**Rat INS-1 beta-cells in arginine-free versus complete medium: polar metabolites (HILIC, negative ion mode)**

Rat INS-1 insulinoma beta-cells were moved for 24 h into RPMI-1640 lacking arginine and compared with cells in complete medium. Arginine feeds nitric oxide synthase, which makes citrulline, and arginase, which makes ornithine; it also supports the urea-cycle-related and polyamine pathways. Polar metabolites were measured by hydrophilic interaction chromatography with negative-mode mass spectrometry.

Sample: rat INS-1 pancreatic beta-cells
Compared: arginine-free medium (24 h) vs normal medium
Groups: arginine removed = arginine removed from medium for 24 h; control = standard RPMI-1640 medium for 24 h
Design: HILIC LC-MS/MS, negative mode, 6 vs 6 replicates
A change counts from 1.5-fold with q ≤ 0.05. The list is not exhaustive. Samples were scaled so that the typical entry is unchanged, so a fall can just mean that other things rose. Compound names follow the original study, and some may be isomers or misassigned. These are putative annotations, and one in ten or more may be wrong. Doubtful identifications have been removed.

Of 92 compounds tested, none was higher and 4 lower in “arginine removed” than in “control”.

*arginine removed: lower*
Citrulline: 87-fold, 6/6 agree, q=0.0005; Arginine: 27-fold, 6/6 agree, q=0.001; Carbamoylaspartic acid: 12-fold, 6/6 agree, q=0.0005; Tryptophan: 4-fold, 6/6 agree, q=0.01.

Arginine and its direct product citrulline drop most steeply, as expected when the medium supply is removed. Carbamoylaspartic acid, an early intermediate of pyrimidine synthesis, and tryptophan also decrease. Removing other essential amino acids partly reproduces these decreases, so some of the response may reflect amino acid deprivation in general rather than arginine specifically.